## Metabolites detected in Ginkgo biloba seedling leaves by targeted LC-MS/MS in negative ion mode

Leaves of one-month-old Ginkgo biloba seedlings were sampled after a week in hydroponics under long-day (16 h light) or short-day (8 h light) photoperiods, with or without 200 mM sodium chloride. Extracts were profiled by widely targeted liquid chromatography–tandem mass spectrometry, using multiple reaction monitoring against a library of known plant metabolites. The names listed come from all four conditions together. Ginkgo is a living-fossil gymnosperm known for unusual terpene lactones and biflavonoids.

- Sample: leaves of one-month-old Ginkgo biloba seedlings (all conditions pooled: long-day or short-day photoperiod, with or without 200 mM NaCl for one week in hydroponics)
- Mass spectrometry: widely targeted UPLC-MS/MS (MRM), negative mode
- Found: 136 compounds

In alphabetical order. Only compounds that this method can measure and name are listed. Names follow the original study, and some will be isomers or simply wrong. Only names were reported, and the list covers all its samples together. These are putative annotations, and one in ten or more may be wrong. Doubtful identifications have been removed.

- 1-(4-Hydroxybenzoyl)glucose
- 1-Caffeoyl-beta-D-glucose (tentative)
- 1-O-Feruloyl-beta-D-glucose
- 10,16-Dihydroxyhexadecanoic acid
- 12-Hydroxyjasmonic acid glucoside
- 13-HODE (tentative)
- 13-HOTrE
- 2,3-Dihydroamentoflavone
- 2-Isopropylmalic acid
- 2-Oxoglutaric acid
- 3-Dehydroquinic acid
- 3-Dehydroshikimic acid
- 3-Isopropylmalic acid (tentative)
- 3-Methyl-2-oxovaleric acid (tentative)
- 3-O-p-Coumaroylquinic acid
- 4-Coumaryl alcohol
- 4-Hydroxybenzaldehyde
- 4-Hydroxybenzoic acid
- 4-Hydroxyphenylpyruvic acid
- 4-p-Coumaroylquinic acid
- 5-O-Caffeoylshikimic acid
- 6-O-Caffeoylglucose (tentative)
- 6-O-p-Coumaroyl-beta-glucose
- 9,10,13-TriHOME
- 9,12,13-TriHOME
- 9-HODE
- Abscisic acid
- Abscisic acid glucose ester
- Adenosine
- ADP (tentative)
- Afzelin
- Allantoin
- alpha-Linolenic acid (tentative)
- Amentoflavone
- Arabinose (tentative)
- Ascorbic acid
- Aspartic acid (tentative)
- ATP
- Azelaic acid
- Bilobalide
- Bilobetin (tentative)
- Bilobol
- Caffeic acid
- Caffeic acid 4-O-glucoside
- Catechin
- Chlorogenic acid (tentative)
- cis-Aconitic acid
- Citramalic acid
- Citric acid
- Coniferin
- Coniferyl alcohol
- Coumaroylquinic acid
- Cryptochlorogenic acid (tentative)
- dCMP
- Dehydroascorbic acid
- DGMG 18:1
- DGMG 18:2
- DGMG 18:3
- dGMP
- Dihydrokaempferol
- Dihydrophaseic acid
- Dihydrophaseic acid glucoside
- Dihydroxyacetone phosphate
- Epicatechin
- Epigallocatechin
- Erythrose 4-phosphate
- FA 16:3
- FAD
- Ferulic acid (tentative)
- Ferulic acid 4-O-glucoside
- Fructose (tentative)
- Fructose 6-phosphate (tentative)
- Fumaric acid
- Galacturonic acid (tentative)
- Gallic acid
- gamma-Glu-Cys
- Ginkgolic acid C13:0
- Ginkgolide B
- Glu-Ala
- Gluconic acid
- Glucose (tentative)
- Glucose 1-phosphate (tentative)
- Glucose 6-phosphate (tentative)
- Glutathione
- Glutathione disulfide
- Glyceric acid
- Isoginkgetin (tentative)
- Kaempferol 3-O-rutinoside (tentative)
- Lactic acid
- LPG 16:0
- Malic acid
- Malonic acid
- MGMG 16:1
- MGMG 18:3
- myo-Inositol
- N-Acetylglutamic acid
- NADP+
- Naringenin (tentative)
- Neochlorogenic acid (tentative)
- Orotic acid
- Oxalic acid
- p-Coumaroyl glucose
- Phaseic acid
- Phenylacetic acid
- Phosphoenolpyruvic acid
- Phosphoethanolamine
- Podocarpusflavone A
- Proanthocyanidin
- Procyanidin B1
- Procyanidin B2
- Protocatechuic acid (tentative)
- Quercetin (tentative)
- Quercetin 3-O-[2''-O-(6'''-O-p-coumaroyl)-glucosyl]-rhamnoside
- Quinic acid
- Raffinose
- Ribose
- Ribulose 5-phosphate
- Sedoheptulose 1-phosphate or Sedoheptulose 7-phosphate
- Sedoheptulose 7-phosphate
- Sequoiaflavone
- Shikimate 3-phosphate
- Shikimic acid
- Succinic acid (tentative)
- Taxifolin
- Threonic acid
- trans-Cinnamic acid
- Trehalose 6-phosphate
- Tryptophan
- UDP
- UDP-xylose
- Uracil
- Uridine
- Vanillic acid
- Xanthine
- Xanthosine
- Xylose (tentative)

Several compounds characteristic of Ginkgo are present, including the terpene trilactones bilobalide and ginkgolide B and biflavones such as amentoflavone, bilobetin, isoginkgetin, sequoiaflavone and podocarpusflavone A. Components of the ascorbate–glutathione cycle are also detected: ascorbate, dehydroascorbate, reduced and oxidized glutathione and its precursor gamma-glutamylcysteine. Many shikimate and phenylpropanoid intermediates appear alongside them, from dehydroquinate and shikimate 3-phosphate to cinnamic, caffeic and ferulic acids and coniferyl alcohol.